== Negative-mode LC-MS metabolite profile of Vitex negundo flowers ==

Flowers were collected from field-grown plants of Vitex negundo, the five-leaved chaste tree, an aromatic medicinal shrub of Asia. Fresh tissue was extracted in cold methanol/acetonitrile/water and analysed by reversed-phase LC-MS/MS in negative ion mode. Compound names are putative, based on spectral-library matching without authentic standards.

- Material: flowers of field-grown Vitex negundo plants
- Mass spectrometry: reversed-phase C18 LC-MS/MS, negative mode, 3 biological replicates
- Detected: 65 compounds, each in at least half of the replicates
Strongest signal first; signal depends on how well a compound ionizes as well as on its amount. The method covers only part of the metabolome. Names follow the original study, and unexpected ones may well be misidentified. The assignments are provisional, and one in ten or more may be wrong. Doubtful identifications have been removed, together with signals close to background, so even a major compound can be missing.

Apigenin 7-glucuronide; Ursolic acid; Quinic acid; Isovitexin; PI 34:2; PG 34:2; 4-Hydroxybenzoic acid glucoside; Malic acid; Linoleic acid; Cirsimaritin; Oleic acid; Isoorientin; Kaempferol; 3,5-Dicaffeoylquinic acid; PG 34:3; Luteolin 7-glucuronide; PE 36:4; 9-HODE; FA 18:1;O3; Gluconic acid; Coumaroylquinic acid; Apigenin 7-glucoside; 9-HOTrE; LPC 16:0; Uridine; Palmitoleic acid; Glucose 1-phosphate; Palmitic acid; Glutamic acid.
Succinic acid; Asparagine; PI 34:1; PG 34:1; Pantothenic acid; Salicylic acid; Rutin; PE 36:3; Chrysosplenetin; Chlorogenic acid; LPC 18:2; Raffinose; Phenylalanine; LPE 16:0; PG 32:1; Aspartic acid; Glutamine; Azelaic acid; 5,7,3',4'-Tetrahydroxy-6,8-dimethoxyflavone; Hispidulin; LPE 18:2; 4-Hydroxybenzaldehyde; 4-Hydroxycinnamic acid; LPC 18:3; Adenine; Agnuside; 4-Hydroxybenzoic acid; PE 36:2; Tryptophan.
PG 36:3; Leucine; 5-O-Feruloylquinic acid; 3-O-Feruloylquinic acid; Nicotinic acid; LPE 18:1; Protocatechuic acid.

Flavone glycosides such as apigenin 7-glucuronide and the C-glycoside isovitexin sit near the top, together with the triterpenoid ursolic acid and quinic acid. Membrane phospholipids (PI 34:2, PG 34:2) and common organic acids make up much of the rest. Isomeric names such as the caffeoyl- and feruloylquinic acids cannot be told apart with confidence from library matching alone.